# Lipids of mouse liver on a control diet, positive-mode reverse-phase LC-MS

Livers were taken from mice fed a control diet, serving as the reference group for a methionine-choline deficient diet model of steatohepatitis. Lipids were extracted with MTBE and methanol and profiled by untargeted reverse-phase LC-MS in positive ion mode. Liver stores triglycerides in hepatocytes and builds membranes mainly from phosphatidylcholines and phosphatidylethanolamines.

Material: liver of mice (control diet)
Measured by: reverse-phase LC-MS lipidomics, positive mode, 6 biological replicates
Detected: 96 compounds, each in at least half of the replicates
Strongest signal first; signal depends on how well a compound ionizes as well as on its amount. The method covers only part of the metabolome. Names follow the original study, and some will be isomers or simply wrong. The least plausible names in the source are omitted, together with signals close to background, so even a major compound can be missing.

TG 16:0_18:1_18:2
TG 16:0_18:1_18:1
TG 16:0_18:1_18:3
PE 18:0_20:4
TG 16:0_16:0_18:2
PC 18:2_20:4
TG 16:0_16:1_18:2
TG 18:1_18:1_18:2
PE 18:1_20:4
PC 18:0_20:3
TG 18:1_18:1_18:1
PC 16:0_16:1
PE 18:0_22:6
TG 18:1_18:1_18:3
TG 16:0_18:2_18:3
TG 16:0_16:0_18:1
TG 18:0_18:1_18:1
TG 16:0_18:2_20:4
PE 18:1_18:2
PE 18:0_18:2
TG 16:0_18:1_20:4
TG 18:1_18:1_20:4
TG 16:0_18:2_22:6
TG 16:0_18:0_18:1
TG 18:1_18:2_18:3
TG 14:0_16:0_18:2
TG 18:1_18:2_20:4
PE 16:0_22:5
DG 18:1_18:2
TG 14:0_16:0_18:1
DG 16:0_18:2
DG 18:1_18:1
PS 18:0_20:4
TG 18:1_18:1_20:1
PS 18:0_22:6
TG 15:0_18:1_18:1
PE 16:0_18:1
LPC 18:1
PE O-16:1_20:4
Cer 18:1;O2/22:0
TG 15:0_18:1_18:2
PC 18:0_22:5
Coenzyme Q9
Cer 18:1;O2/24:0
Cer 18:1;O2/16:0
TG 18:1_18:1_22:5
DG 18:0_20:4
DG 16:0_18:1
TG 18:2_18:2_18:3
LPC 18:0
DG 18:1_20:4
TG 16:0_16:0_18:3
LPE 20:4
PE 18:0_22:4
TG 16:0_16:0_16:0
DG 16:0_20:4
PE 18:0_18:1
TG 15:0_16:0_18:2
PE 16:0_16:1
Cer 18:1;O2/23:0
LPE 22:6
TG 16:0_17:0_18:1
TG 15:0_16:0_18:1
PC 16:0_16:0
TG 16:0_20:4_22:6
PC 15:0_16:0
HexCer 18:1;O2/16:0
LPE 18:2
HexCer 18:1;O2/24:0
PI 36:3
SM 18:1;O2/24:0
TG 14:0_16:0_16:0
SPB 18:0;O2
HexCer 18:1;O2/24:1
PI 40:6
TG 16:0_22:6_22:6
DG 18:0_18:1
VAE 16:0
TG 16:0_18:0_18:0
PI 40:5
TG 16:0_16:0_17:0
LPE 22:5
Cer 18:0;O2/16:0
LPC O-16:0
Hex2Cer 18:1;O2/16:0
DG 16:0_16:0
DG 16:0_18:0
PC O-34:2
LPC O-18:1
PI 38:2
CAR 18:1
CAR 16:0
CAR 18:2
CAR 18:0
CAR 16:1
CAR 4:0

Triglycerides made of palmitate, oleate and linoleate chains lead the list, followed by arachidonate-containing phospholipids such as PE 18:0_20:4 and PC 18:2_20:4. Coenzyme Q9, the main ubiquinone of mice, and retinyl palmitate, the vitamin A ester stored by hepatic stellate cells, are also detected.